## SM 18:2;O2/24:2

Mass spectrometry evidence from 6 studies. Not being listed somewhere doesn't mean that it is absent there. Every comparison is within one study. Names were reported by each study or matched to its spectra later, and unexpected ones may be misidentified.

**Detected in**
blood plasma (Homo sapiens)  3 studies
blood serum (Mus musculus)  2 studies
epididymal white adipose tissue (Mus musculus)  1 study
liver (Mus musculus)  1 study
visceral white adipose tissue (Mus musculus)  1 study
blood serum (Rattus norvegicus)  1 study

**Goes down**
high-fat diet vs standard diet, wild type — blood serum of adult male C57BL/6J mice — 2.1-fold (n=4)
high-fat diet vs standard diet, NQO1 transgenic — blood serum of adult male C57BL/6J mice — 1.7-fold (n=5)